# Cytidine 2',3'-cyclic phosphate

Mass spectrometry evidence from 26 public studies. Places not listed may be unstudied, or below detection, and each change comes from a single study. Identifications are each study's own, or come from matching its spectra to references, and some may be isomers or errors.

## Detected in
- cultured cells (Aeromonas veronii): 1 study
- leaf (Amaranthus caudatus): 1 study
- leaf (Amaranthus cruentus): 1 study
- leaf (Amaranthus hypochondriacus): 1 study
- whole body (Drosophila melanogaster): 1 study
- head (Drosophila melanogaster): 1 study
- SiHa cells (Homo sapiens): 1 study
- urine (Homo sapiens): 1 study
- feces (Homo sapiens): 1 study
- skin (Homo sapiens): 1 study
- patient-derived xenograft tumor (Homo sapiens with Mus musculus): 1 study
- breast tumor (Homo sapiens): 1 study
- pancreas (Homo sapiens): 1 study
- ISE6 cells (Ixodes scapularis): 1 study
- ISE6 cells (Ixodes scapularis with Anaplasma phagocytophilum): 1 study
- ISE6 cells (Ixodes scapularis with Borrelia burgdorferi): 1 study
- ISE6 cells (Ixodes scapularis with Rickettsia buchneri): 1 study
- seed (Medicago truncatula): 1 study
- blood plasma (Mus musculus): 1 study
- liver (Mus musculus): 1 study
- cecal contents (Mus musculus): 1 study
- prostate (Mus musculus): 1 study
- cerebral cortex (Mus musculus): 1 study
- feces (Mus musculus): 1 study
- rumen fluid (Ovis aries): 1 study
- cecal content (Rattus norvegicus): 1 study
- cultured cells (Saccharomyces cerevisiae): 1 study
- cultured cells (Streptococcus pneumoniae): 1 study

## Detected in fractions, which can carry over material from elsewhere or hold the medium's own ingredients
- cell suspension culture, soluble fraction (Arabidopsis thaliana): 1 study
- cultured cells, extracellular vesicles (Bacillus subtilis): 1 study
- cultured cells, culture medium (Enterococcus faecalis): 1 study
- cultured cells, culture medium (Gordonia sp. HAEJ-1): 1 study
- cultured cells, culture medium (Leucobacter sp. HA-1 with Gordonia sp. HAEJ-1): 1 study
- cultured cells, culture medium (Staphylococcus aureus): 1 study

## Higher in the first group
- ssrA (tmRNA) deletion vs wild type, in Aeromonas veronii C4 cells: 2.3× (n=6)
- zinc stress vs untreated, in Streptococcus pneumoniae D39 cells grown in chemically defined medium: 1.5× (n=6)
- cultivar Hopi Red Dye vs Golden Giant, in leaves of 2-month-old greenhouse-grown Amaranthus cruentus plants: 1.7× (n=3)

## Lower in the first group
- spxB mutant vs wild type, in Streptococcus pneumoniae D39 cells grown in chemically defined medium: 1.8× (n=6)
- spxB lctO double mutant vs wild type, in Streptococcus pneumoniae D39 cells grown in chemically defined medium: 1.8× (n=6)
- Hi-MYC vs wild type, both on control diet, in dorsolateral prostate lobes of 24-week-old FVB mice: quantified only in WT control diet (n=6)
- Hi-MYC vs wild type, both on high-fat diet, in dorsolateral prostate lobes of 24-week-old FVB mice: quantified only in WT high-fat diet (n=6)
- acute wound edge day 1 vs unwounded skin, in skin biopsies from the lower leg of older human adults: 1.7× (n=13)
- acute wound edge day 7 vs unwounded skin, in skin biopsies from the lower leg of older human adults: 1.6× (n=13)
- chronic venous ulcer edge vs unwounded skin, in skin biopsies from the lower leg of older human adults: 2.5× (n=9)
- high sugar diet (7 days) vs control diet, both refed with glucose, in bodies (thorax and abdomen) of adult male Drosophila melanogaster (w1118CS): 1.7× (n=5)